# N6-Carboxymethyllysine

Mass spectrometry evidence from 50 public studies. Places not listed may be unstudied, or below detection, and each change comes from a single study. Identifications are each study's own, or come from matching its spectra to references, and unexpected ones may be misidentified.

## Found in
* blood plasma (Homo sapiens): 7 studies
* feces (Homo sapiens): 5 studies
* blood serum (Mus musculus): 5 studies
* urine (Homo sapiens): 4 studies
* blood serum (Homo sapiens): 3 studies
* feces (Mus musculus): 3 studies
* head (Drosophila melanogaster): 2 studies
* breast milk (Homo sapiens): 2 studies
* cecal contents (Mus musculus): 2 studies
* blood plasma (Mus musculus): 2 studies
* quadriceps muscle (Mus musculus): 2 studies
* brain (Mus musculus): 2 studies
* whole body (Drosophila melanogaster): 1 study
* feces (Felis catus): 1 study
* colostrum (Homo sapiens): 1 study
* patient-derived xenograft tumor (Homo sapiens with Mus musculus): 1 study
* meconium (Homo sapiens): 1 study
* MCF-7 cells (Homo sapiens): 1 study
* glioblastoma xenograft (Homo sapiens with Mus musculus): 1 study
* pancreas (Homo sapiens): 1 study
* ISE6 cells (Ixodes scapularis): 1 study
* ISE6 cells (Ixodes scapularis with Anaplasma phagocytophilum): 1 study
* ISE6 cells (Ixodes scapularis with Borrelia burgdorferi): 1 study
* ISE6 cells (Ixodes scapularis with Rickettsia buchneri): 1 study
* gastrocnemius muscle (Mus musculus): 1 study
* lung (Mus musculus): 1 study
* liver (Mus musculus): 1 study
* skeletal muscle (Mus musculus): 1 study
* visceral white adipose tissue (Mus musculus): 1 study
* prostate (Mus musculus): 1 study
* placenta (Mus musculus): 1 study
* cerebral cortex (Mus musculus): 1 study
* striatum (Mus musculus): 1 study
* heart (Mus musculus): 1 study
* cecal content (Rattus norvegicus): 1 study
* blood serum (Rattus norvegicus): 1 study
* heart (Sus scrofa): 1 study

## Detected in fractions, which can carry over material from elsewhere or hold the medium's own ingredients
* gastric cancer organoids, culture medium (Homo sapiens): 1 study

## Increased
* EDTA blood plasma of adults; transplant recipients at acute GvHD onset vs healthy sibling donors: 1.7× (n=12)
* mid-brain segment including basal ganglia of C57BL/6 mice; postnatal day 56 vs postnatal day 21, vehicle-treated: 2.4× (n=6)
* faeces of 8-week-old male C57BL/6 mice; antibiotic cocktail (3 days) vs untreated: 5× (n=38)
* feces of female C57BL/6J mice; antibiotic treatment vs untreated: 6.3× (n=8)
* urine (spot and 24-h) of adults in an inpatient feeding trial; ultra-processed diet vs unprocessed diet (2 weeks each, crossover): 1.6× (n=20)

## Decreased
* blood serum of 87-week-old female C57BL/6J mice; calorie restriction (fasted overnight) vs ad libitum feeding (not fasted): 2× (n=8)
* blood serum of 87-week-old female C57BL/6J mice; calorie restriction in two meals (fasted overnight) vs ad libitum feeding (not fasted): 1.8× (n=8)